== Human HepaRG culture medium after 1 h of 10 µM tebufenpyrad versus solvent (negative mode) ==

Tebufenpyrad inhibits mitochondrial respiratory complex I, the main entry point of electrons from NADH into the respiratory chain. Differentiated HepaRG cells, a human liver cell line with hepatocyte-like drug metabolism, were exposed to 10 µM tebufenpyrad or the 0.1% DMSO solvent, and medium was sampled after 1 h.

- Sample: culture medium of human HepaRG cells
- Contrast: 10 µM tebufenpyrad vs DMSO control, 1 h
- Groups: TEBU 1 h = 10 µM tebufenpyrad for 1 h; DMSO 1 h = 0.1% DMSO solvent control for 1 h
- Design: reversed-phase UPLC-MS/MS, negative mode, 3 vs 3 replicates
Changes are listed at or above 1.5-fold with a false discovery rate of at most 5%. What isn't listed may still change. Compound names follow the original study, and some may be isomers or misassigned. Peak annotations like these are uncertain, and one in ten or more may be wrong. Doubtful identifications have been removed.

Of 32 compounds compared, 1 was higher and none lower in “TEBU 1 h” than in “DMSO 1 h”.

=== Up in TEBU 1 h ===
- 3-Hydroxydecanoic acid  13×, 3/3 agree

Among the endogenous compounds tested, 3-hydroxydecanoic acid, a medium-chain 3-hydroxy fatty acid, clearly rises after this short exposure. Treated medium also contains hydroxylated, glucuronidated and sulfated metabolites of tebufenpyrad itself.